== Lyciumoside II ==

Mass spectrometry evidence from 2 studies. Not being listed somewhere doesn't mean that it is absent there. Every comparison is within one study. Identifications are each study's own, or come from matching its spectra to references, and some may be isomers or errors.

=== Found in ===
• frass (Manduca sexta)	1 study
• leaf (Nicotiana attenuata)	1 study

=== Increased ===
• leaves of 42-day-old elongated Nicotiana attenuata plants; UGT91T1 silencing vs wild type: 20x (n=5)